TG 14:0_16:0_20:4

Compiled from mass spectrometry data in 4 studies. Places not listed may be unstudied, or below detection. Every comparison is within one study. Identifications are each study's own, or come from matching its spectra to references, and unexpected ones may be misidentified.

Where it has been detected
• HCT116 cells (Homo sapiens)  1 study
• blood serum (Homo sapiens)  1 study
• PANC-1 cells (Homo sapiens)  1 study
• colon (Mus musculus)  1 study